== Small molecules in serum-free DMEM conditioned by Escherichia coli (LC-MS, positive mode) ==

Escherichia coli was grown to mid-log phase, washed, and incubated in serum-free DMEM for 48 hours at 37 °C. The bacteria were spun out and the medium was filtered to produce a microbial product intended for testing as a bladder cancer immunotherapy. Small molecules were measured by positive-mode reverse-phase LC-MS.

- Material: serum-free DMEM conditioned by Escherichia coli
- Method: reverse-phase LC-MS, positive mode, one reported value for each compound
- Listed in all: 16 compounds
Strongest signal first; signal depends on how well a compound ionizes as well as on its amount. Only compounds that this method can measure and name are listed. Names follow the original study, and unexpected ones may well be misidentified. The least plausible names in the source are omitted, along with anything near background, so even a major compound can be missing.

Phenylalanine; Tyrosine; Valine; Pantothenic acid; Cadaverine; Choline; Thiamine; Pyroglutamic acid; N-Acetylputrescine; Methionine; Histidine; Methionine sulfoxide; Spermidine; Riboflavin.
4-Methyl-5-thiazoleethanol; 5'-Methylthioadenosine.

Cadaverine, N-acetylputrescine and spermidine are polyamines that E. coli produces, cadaverine through lysine decarboxylation. The remaining rows are mostly DMEM amino acids and vitamins.